# Syringaldehyde

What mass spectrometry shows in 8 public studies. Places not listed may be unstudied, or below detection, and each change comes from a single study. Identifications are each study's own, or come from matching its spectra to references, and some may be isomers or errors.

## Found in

* rhizosphere soil (microbial community with Salix matsudana)	2 studies
* xylem (Dalbergia odorifera)	1 study
* grain (Oryza sativa)	1 study
* grain (Triticum aestivum)	1 study
* cane (Vitis vinifera)	1 study
* rhizosphere soil (microbial community with Arachis hypogaea)	1 study

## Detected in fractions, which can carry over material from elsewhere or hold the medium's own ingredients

* flower, culture medium (Dendrobium officinale)	1 study

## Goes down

* mature unmilled grains of Asian rice (Oryza sativa) varieties | black rice varieties vs brown rice varieties | 1.9× (n=4)
* mature unmilled grains of Asian rice (Oryza sativa) varieties | red rice varieties vs brown rice varieties | 1.9× (n=4)